## TG 55:6

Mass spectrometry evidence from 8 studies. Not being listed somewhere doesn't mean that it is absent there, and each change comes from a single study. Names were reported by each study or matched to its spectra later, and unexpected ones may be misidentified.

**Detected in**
- young adult (Caenorhabditis elegans)	1 study
- adult (Caenorhabditis elegans)	1 study
- Huh7 cells (Homo sapiens)	1 study
- heart left ventricle (Homo sapiens)	1 study
- breast milk (Homo sapiens)	1 study
- blood plasma (Homo sapiens)	1 study
- esophageal squamous cell carcinoma cells (Homo sapiens)	1 study
- monocyte-derived macrophages (Homo sapiens with Mycobacterium tuberculosis)	1 study